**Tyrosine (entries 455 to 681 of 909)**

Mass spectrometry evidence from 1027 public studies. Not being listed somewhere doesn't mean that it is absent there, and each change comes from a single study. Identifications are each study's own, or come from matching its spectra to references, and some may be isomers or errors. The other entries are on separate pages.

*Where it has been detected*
J2 macrophages (Mus musculus) [1 study]
J2 macrophages (Mus musculus with Cowpox virus) [1 study]
gut contents (Mus musculus) [1 study]
intestinal contents (Mus musculus with Escherichia coli) [1 study]
NIH-3T3 cells (Mus musculus) [1 study]
small intestinal content (Mus musculus) [1 study]
lens (Mus musculus) [1 study]
lens fiber cells (Mus musculus) [1 study]
epididymal white adipose tissue (Mus musculus) [1 study]
visceral white adipose tissue (Mus musculus) [1 study]
embryonic stem cells (Mus musculus) [1 study]
prostate (Mus musculus) [1 study]
fetal serum (Mus musculus) [1 study]
Th1 cells (Mus musculus) [1 study]
entorhinal cortex (Mus musculus) [1 study]
primary visual cortex (Mus musculus) [1 study]
induced renal tubular epithelial cells (Mus musculus) [1 study]
mIMCD-3 cells (Mus musculus) [1 study]
uterus (Mus musculus) [1 study]
peritoneal macrophages (Mus musculus) [1 study]
hematopoietic stem cells (Mus musculus) [1 study]
renal cortex (Mus musculus) [1 study]
renal medulla (Mus musculus) [1 study]
macrophages (Mus musculus) [1 study]
striatum (Mus musculus) [1 study]
blood serum (Mus musculus with Babesia microti) [1 study]
spleen (Mus musculus) [1 study]
spleen (Mus musculus with Vibrio parahaemolyticus) [1 study]
articular cartilage (Mus musculus) [1 study]
bone marrow stromal cells (Mus musculus) [1 study]
bone marrow monocytes (Mus musculus) [1 study]
Hoxb8-ER immortalized myeloid progenitors (Mus musculus) [1 study]
cultured cells (Mycobacterium tuberculosis) [1 study]
cultured cells (Mycolicibacterium smegmatis) [1 study]
post-larva (Mytilus edulis) [1 study]
leaf (Nicotiana tabacum with Bacillus velezensis) [1 study]
leaf (Nicotiana tabacum with Enterobacter hormaechei) [1 study]
root (Nicotiana tabacum) [1 study]
cultured cells (Nostoc sp.) [1 study]
head kidney monocytes/macrophages (Oreochromis niloticus) [1 study]
blood plasma (Oryctolagus cuniculus) [1 study]
longissimus dorsi muscle (Oryctolagus cuniculus) [1 study]
abdominal aorta (Oryctolagus cuniculus) [1 study]
developing grain (Oryza sativa) [1 study]
leaf (Oryza sativa) [1 study]
leaf sheath (Oryza sativa) [1 study]
seedling (Oryza sativa) [1 study]
blood plasma (Ovis aries) [1 study]
colonic contents (Ovis aries) [1 study]
feces (Ovis aries) [1 study]
rumen contents (Ovis aries) [1 study]
longissimus dorsi muscle (Ovis aries) [1 study]
milk (Ovis aries) [1 study]
root (Paeonia lactiflora) [1 study]
root (Panicum virgatum with Laccaria bicolor) [1 study]
feces (Panthera tigris altaica) [1 study]
cultured cells (Pasteurella multocida) [1 study]
gill (Penaeus vannamei) [1 study]
hepatopancreas (Penaeus vannamei) [1 study]
mycelium (Penicillium italicum) [1 study]
root (Peucedanum praeruptorum) [1 study]
stem (Peucedanum praeruptorum) [1 study]
leaf (Peucedanum praeruptorum) [1 study]
flower (Peucedanum praeruptorum) [1 study]
fruit (Peucedanum praeruptorum) [1 study]
mycelium (Phytophthora nicotianae) [1 study]
leaf (Piper sarmentosum) [1 study]
flower (Piper sarmentosum) [1 study]
fruit (Piper sarmentosum) [1 study]
root (Piper sarmentosum) [1 study]
stem (Piper sarmentosum) [1 study]
leaf (Pisum sativum) [1 study]
leaf (Plantago lanceolata) [1 study]
fine root (Plantago lanceolata) [1 study]
leaf (Plantago media) [1 study]
fine root (Plantago media) [1 study]
leaf (Populus deltoides) [1 study]
phloem (Populus deltoides) [1 study]
cultured cells (Proteus mirabilis) [1 study]
leaf (Prunella vulgaris) [1 study]
fine root (Prunella vulgaris) [1 study]
cultured cells (Prymnesium polylepis) [1 study]
cultured cells (Pseudo-nitzschia multistriata) [1 study]
cultured cells (Pseudomonas umsongensis) [1 study]
leaf (Ranunculus acris) [1 study]
fine root (Ranunculus acris) [1 study]
cultured cells (Raphidocelis subcapitata) [1 study]
brain (Rattus norvegicus) [1 study]
colon (Rattus norvegicus) [1 study]
lung (Rattus norvegicus) [1 study]
myocardium (Rattus norvegicus) [1 study]
trigeminal nucleus caudalis (Rattus norvegicus) [1 study]
urine (Rattus norvegicus) [1 study]
left ventricle (Rattus norvegicus) [1 study]
INS-1 cells (Rattus norvegicus) [1 study]
CTX TNA2 cells (Rattus norvegicus) [1 study]
NRK-49F cells (Rattus norvegicus) [1 study]
feces (Rhinolophus ferrumequinum) [1 study]
callus (Rhododendron bailiense) [1 study]
cultured cells (Roseovarius nubinhibens) [1 study]
bark (Salix integra) [1 study]
bark (Salix miyabeana) [1 study]
flower (Salix songarica) [1 study]
leaf (Salix songarica) [1 study]
bark (Salix × jiangsuensis) [1 study]
gill (Scapharca subcrenata) [1 study]
intestine (Seriola dumerili) [1 study]
midgut (Sesamia inferens) [1 study]
liver (Silurus meridionalis) [1 study]
intestinal contents (Siniperca chuatsi) [1 study]
cultured cells (Skeletonema marinoi) [1 study]
fruit (Solanum lycopersicum) [1 study]
ovary (Solanum lycopersicum) [1 study]
seed (Sorghum bicolor) [1 study]
cultured cells (Streptococcus pneumoniae) [1 study]
cultured cells (Streptococcus pyogenes) [1 study]
cultured cells (Streptomyces clavuligerus) [1 study]
embryo (Strongylocentrotus purpuratus) [1 study]
Sertoli cells (Sus scrofa) [1 study]
cecal content (Sus scrofa) [1 study]
cervix (Sus scrofa) [1 study]
endometrium (Sus scrofa) [1 study]
colon contents (Sus scrofa) [1 study]
jejunum (Sus scrofa) [1 study]
placenta (Sus scrofa) [1 study]
liver (Sus scrofa) [1 study]
longissimus dorsi muscle (Sus scrofa) [1 study]
jejunal contents (Sus scrofa) [1 study]
IPEC-J2 cells (Sus scrofa) [1 study]
IPEC-J2 cells (Sus scrofa with Porcine epidemic diarrhea virus) [1 study]
IPEC-J2 cells (Sus scrofa with Rotavirus A) [1 study]
IPEC-J2 cells (Sus scrofa with Rotavirus A with Porcine epidemic diarrhea virus) [1 study]
cultured cells (Synechococcus sp.) [1 study]
feces (Taeniopygia guttata) [1 study]
leaf (Taraxacum officinale) [1 study]
fine root (Taraxacum officinale) [1 study]
pupa (Telenomus remus) [1 study]
larva (Thitarodes xiaojinensis with Ophiocordyceps sinensis) [1 study]
feces (Trachemys scripta elegans) [1 study]
leaf (Trisetum flavescens) [1 study]
spike (Triticum aestivum) [1 study]
grain flour (Triticum aestivum) [1 study]
anther (Triticum aestivum with Fusarium graminearum) [1 study]
grain (Triticum aestivum) [1 study]
leaf (Triticum aestivum with Zymoseptoria tritici) [1 study]
grain (Triticum turgidum) [1 study]
bloodstream form (Trypanosoma brucei) [1 study]
epimastigotes (Trypanosoma cruzi) [1 study]
seminal plasma (Tursiops truncatus) [1 study]
semen (Tursiops truncatus) [1 study]
cultured cells (Vibrio harveyi) [1 study]
cultured cells (Vibrio parahaemolyticus) [1 study]
leaf (Vicia cracca) [1 study]
fine root (Vicia cracca) [1 study]
seed (Vicia faba) [1 study]
flower (Vitex negundo) [1 study]
stem (Vitex negundo) [1 study]
leaf (Vitex negundo) [1 study]
cane (Vitis vinifera) [1 study]
cultured cells (Yarrowia lipolytica) [1 study]
salt marsh sediment (microbial community) [1 study]
soil (microbial community) [1 study]
grassland soil (microbial community) [1 study]
rhizosphere soil (microbial community with Nicotiana tabacum with Glycine max) [1 study]
compost (microbial community) [1 study]
soil (microbial community with Glycine max) [1 study]
hindgut (microbial community with Apis mellifera) [1 study]
facial skin (microbial community with Mus musculus) [1 study]
rhizosphere soil (microbial community with Zea mays) [1 study]
rhizosphere soil (microbial community with Carthamus tinctorius) [1 study]
agricultural soil (microbial community) [1 study]
compost (microbial community with Agaricus bisporus) [1 study]
fermented soybean (microbial community with Glycine max) [1 study]
fermented vegetable (microbial community with Brassica napus with Allium chrysanthum) [1 study]
kefir (microbial community with Bos taurus) [1 study]
hot spring microbial mat (microbial community) [1 study]
supragingival dental plaque (microbial community with Homo sapiens) [1 study]
stinky tofu brine (microbial community with Glycine max) [1 study]
coastal seawater (microbial community) [1 study]
hindgut (microbial community with Bombus terrestris) [1 study]
rhizosphere soil (microbial community with Glycine max) [1 study]

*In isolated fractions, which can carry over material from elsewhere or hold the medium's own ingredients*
cultured cells, culture medium (Enterococcus faecalis) [2 studies]
cultured cells, culture medium (Saccharomyces cerevisiae) [2 studies]
seawater, dissolved fraction (microbial community) [2 studies]
coral reef seawater, dissolved fraction (microbial community) [2 studies]
coral reef seawater, dissolved organic matter (microbial community) [2 studies]
root exudate, root exudates (Achillea millefolium) [1 study]
cultured cells, culture medium (Akkermansia muciniphila) [1 study]
root exudate, root exudates (Arabidopsis thaliana) [1 study]
cell suspension culture, soluble fraction (Arabidopsis thaliana) [1 study]
leaf surface, surface wash (Arabidopsis thaliana) [1 study]
root exudate, root exudates (Arrhenatherum elatius) [1 study]
cultured cells, culture medium (Aspergillus fumigatus) [1 study]
cultured cells, extracellular vesicles (Bacillus subtilis) [1 study]
cultured cells, culture medium (Bacillus subtilis) [1 study]
cultured cells, culture medium (Bifidobacterium longum) [1 study]
duodenum, mucus (Camelus bactrianus) [1 study]
jejunum, mucus (Camelus bactrianus) [1 study]
ileum, mucus (Camelus bactrianus) [1 study]
cultured cells, extracellular vesicles (Coscinodiscus radiatus) [1 study]
root exudate, root exudates (Dactylis glomerata) [1 study]
flower, culture medium (Dendrobium officinale) [1 study]
culture medium (Enterobacter ludwigii) [1 study]
cultured cells, culture medium (Enterococcus faecium) [1 study]
cultured cells, cell extract (Escherichia coli) [1 study]
cultured cells, culture medium (Escherichia coli) [1 study]
culture medium (Escherichia coli) [1 study]
cell lysate, cell extract (Escherichia coli) [1 study]
seawater, dissolved metabolites (Gorgonia ventalina) [1 study]
PANC-1 cells, culture medium (Homo sapiens) [1 study]
neurovascular unit-on-a-chip, culture medium (Homo sapiens) [1 study]
urine, extracellular vesicles (Homo sapiens) [1 study]
glioblastoma stem cells, culture medium (Homo sapiens) [1 study]
glioblastoma stem cells, culture medium (Homo sapiens with Rattus norvegicus) [1 study]
adipocytes, culture medium (Homo sapiens) [1 study]
gastric cancer organoids, culture medium (Homo sapiens) [1 study]
Caco-2 cells, culture medium (Homo sapiens) [1 study]
HepG2 cells, culture medium (Homo sapiens) [1 study]
red blood cells, erythrocytes (Homo sapiens) [1 study]
HepaRG cells, culture medium (Homo sapiens) [1 study]
hepatocytes, culture medium (Homo sapiens) [1 study]
fecal microbiota, extracellular vesicles (Homo sapiens) [1 study]
leaf, apoplast (Hordeum vulgare) [1 study]
leaf, apoplast (Hordeum vulgare with Xanthomonas translucens) [1 study]
cultured cells, culture medium (Lacticaseibacillus rhamnosus) [1 study]
cultured cells, culture medium (Lactiplantibacillus plantarum) [1 study]
leaf surface, surface exudates (Lactuca sativa with Escherichia coli) [1 study]